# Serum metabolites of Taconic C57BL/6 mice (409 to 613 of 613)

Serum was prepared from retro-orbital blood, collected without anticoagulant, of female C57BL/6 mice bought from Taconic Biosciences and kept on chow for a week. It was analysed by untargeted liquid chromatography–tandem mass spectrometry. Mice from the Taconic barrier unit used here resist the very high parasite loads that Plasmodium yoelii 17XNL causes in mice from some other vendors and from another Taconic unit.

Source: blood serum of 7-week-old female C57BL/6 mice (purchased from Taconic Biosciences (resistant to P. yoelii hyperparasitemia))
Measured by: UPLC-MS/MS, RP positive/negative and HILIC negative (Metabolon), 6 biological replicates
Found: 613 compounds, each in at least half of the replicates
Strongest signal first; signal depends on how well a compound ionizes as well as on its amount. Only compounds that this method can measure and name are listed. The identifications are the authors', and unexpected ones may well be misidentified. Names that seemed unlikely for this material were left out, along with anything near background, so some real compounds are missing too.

name	seen_in
Adenosine	6/6
2-Hydroxyphenylacetic acid	6/6
Hypotaurine	6/6
Daidzein	6/6
LPI 16:0	6/6
Ectoine	6/6
LPE P-18:0 (tentative)	6/6
Tauroursodeoxycholic acid	6/6
PE 18:1_18:2 (tentative)	6/6
Dihydrobiopterin	6/6
N2-Acetylornithine	6/6
gamma-Glu-Glu	6/6
N-Acetyl-1-methylhistidine (tentative)	6/6
Quinic acid	6/6
6-Oxopiperidine-2-carboxylic acid	6/6
Phenyllactic acid	6/6
N-Formylmethionine	6/6
PE P-18:0/18:1	6/6
N-Acetyl-3-methylhistidine (tentative)	6/6
MG 22:6	6/6
Carboxyethyl-GABA	6/6
Argininosuccinic acid	6/6
N2,N5-Diacetylornithine	6/6
2-Hydroxy-3-methylpentanoic acid	6/6
FA 22:3	6/6
Tartronic acid	6/6
Hexadecanedioic acid	6/6
9,10-DiHOME	6/6
CAR 6:0;DC	6/6
Campesterol	6/6
Stearoyl ethanolamide	6/6
PE 16:0_18:1	6/6
Oxindole	6/6
Azelaic acid	6/6
Ophthalmic acid	6/6
N-Acetylkynurenine	6/6
4-Hydroxycinnamic acid	6/6
4-Acetamidobutanoic acid	6/6
Xylose	6/6
N4-Acetylspermidine	6/6
Mevalonic acid	6/6
Linoleoyl ethanolamide	6/6
Sphinganine	6/6
MG 15:0	6/6
Dihydroorotic acid	6/6
Gentisic acid	6/6
Indoleacrylic acid	6/6
N-Acetylneuraminic acid	6/6
Palmitoylcholine	6/6
Butyrylglycine	6/6
Succinylcarnitine	6/6
N-Acetylputrescine	6/6
1-Pyrroline-5-carboxylic acid	6/6
Chenodeoxycholic acid	6/6
N-Acetylproline	6/6
Cer 18:0;O2/16:0	6/6
N-Glycolylneuraminic acid	6/6
Allothreonine	6/6
Chiro-inositol	6/6
Sedoheptulose	5/6
Methylmalonic acid	6/6
alpha-Muricholic acid	6/6
N-Acetylisoleucine	6/6
2-Pyrrolidinone	6/6
1,2,3-Benzenetriol sulfate	6/6
Homocitrulline	6/6
Indoleacetylglycine	6/6
Kynurenic acid	6/6
Tauro-alpha-muricholic acid	6/6
2-Hydroxyoctanoic acid	6/6
Phosphocreatine	6/6
Adipic acid	6/6
DG 16:1_18:1 (tentative)	6/6
Galactosylhydroxylysine	6/6
Methylguanidine	6/6
CAR 5:0;DC	6/6
Putrescine	6/6
MG 20:3	6/6
2-Hydroxyisocaproic acid	6/6
3-Methylglutaric acid or 2-Methylglutaric acid	6/6
Tetradecanedioic acid	6/6
Carbamoylaspartic acid	6/6
4-Hydroxyhippuric acid	6/6
Xanthosine	6/6
2,3-Dihydroxyisovaleric acid	6/6
N-Acetylaspartylglutamic acid	6/6
2-Methylcitric acid or Homocitric acid	6/6
3-Methylcrotonylglycine	6/6
Taurodeoxycholic acid	6/6
2-Aminooctanoic acid	6/6
LPA 18:2 (tentative)	6/6
LPI 18:1	6/6
LPE P-18:1 (tentative)	6/6
Biotin	6/6
Sucrose	6/6
CAR 3:0;DC	6/6
Eicosanedioic acid	6/6
Riboflavin	6/6
Arachidonoylcholine	5/6
3-Methylcytidine	6/6
Capryloylglycine	6/6
Phenylpyruvic acid	6/6
3-Hydroxyhexanoic acid	6/6
N-Acetylcitrulline	6/6
DG 34:3 (tentative)	6/6
S-Methylglutathione	6/6
Taurochenodeoxycholic acid	6/6
Pimelic acid	6/6
Suberic acid	6/6
Valerylglycine	6/6
N-Acetyl-beta-alanine	6/6
Genistein	6/6
Hyodeoxycholic acid	4/6
CAR 8:0;DC	6/6
Inosine	6/6
Tiglylcarnitine	5/6
Ribulose or Xylulose	6/6
3-Methoxytyrosine	6/6
DG 18:1_18:3 (tentative)	4/6
Bilirubin (tentative)	6/6
5-Hydroxyindoleacetic acid	6/6
3-Phosphoglyceric acid	6/6
N2-Acetyllysine	6/6
Thyroxine	6/6
Phosphoenolpyruvic acid	6/6
N2,N2-Dimethylguanosine	6/6
N-Oleoyl taurine	5/6
Ribitol	6/6
p-Coumaric acid sulfate	6/6
Quinolinic acid	5/6
N2,N6-Diacetyllysine	6/6
O-Sulfotyrosine	6/6
Salicyluric acid	6/6
Anandamide	6/6
Heptanoic acid	3/6
Ferulic acid	6/6
Sebacic acid	6/6
Phenylacetylglutamine	6/6
N-Palmitoyltaurine	5/6
N-Acetylvaline	6/6
Dihydroferulic acid	6/6
Dodecanedioic acid	6/6
Docosahexaenoylcholine	4/6
Guanosine	6/6
LPG 16:0 (tentative)	6/6
Taurohyodeoxycholic acid	6/6
6-Hydroxyindole sulfate	6/6
Erythritol	6/6
C-Glycosyltryptophan	6/6
Pimeloylcarnitine or 3-Methyladipoylcarnitine	4/6
3,4-Dihydroxyphenylacetic acid sulfate	6/6
N-Palmitoylglycine	6/6
Anthranilic acid	3/6
3-Hydroxy-2-ethylpropionic acid	6/6
Phenylacetylcarnitine	4/6
Allantoic acid	6/6
3-Methyladipic acid	6/6
LPA 20:4	4/6
3-Hydroxypyridine sulfate	6/6
beta-Sitosterol	5/6
Indole-3-carboxylic acid	6/6
PE 18:2_18:2 (tentative)	3/6
5-Hydroxyhexanoic acid	5/6
DG 16:0_20:4 (tentative)	3/6
MG 22:6 (tentative)	5/6
N-Acetylglucosamine 6-phosphate	6/6
FMN	6/6
N-Stearoyltaurine	6/6
Nicotinamide riboside	3/6
Hypoxanthine	4/6
S-Methylcysteine	6/6
N6-Carbamoylthreonyladenosine	6/6
DG 16:0_18:3 (tentative)	3/6
Thymine	6/6
N-Acetylpyrraline	6/6
Cinnamoylglycine	6/6
FAD	6/6
S-Adenosylhomocysteine	6/6
LPG 18:1 (tentative)	6/6
Propionylglycine	5/6
Hyocholic acid or Gamma-muricholic acid	5/6
3-Oxocholic acid	4/6
Hydroquinone sulfate	6/6
Biopterin	6/6
3-Hydroxysebacic acid	5/6
Thioproline	6/6
Dihydrouracil	5/6
Guaiacol sulfate	5/6
Homovanillic acid sulfate	5/6
Isobutyrylglycine	5/6
Succinyladenosine	6/6
N-Formylphenylalanine	6/6
Equol sulfate	6/6
Hydrocinnamic acid	4/6
4-Acetylphenol sulfate	6/6
Glycocholic acid	5/6
2-Methylbutyrylglycine	5/6
N-Acetylcarnosine	5/6
N-Acetylglucosamine 1-phosphate	5/6
Guanidinoethyl sulfonate	3/6
Homogentisic acid	3/6
5-Methyluridine	6/6
Vanillactic acid	4/6
Phenylpropionylglycine	3/6
N-Acetylhistamine	4/6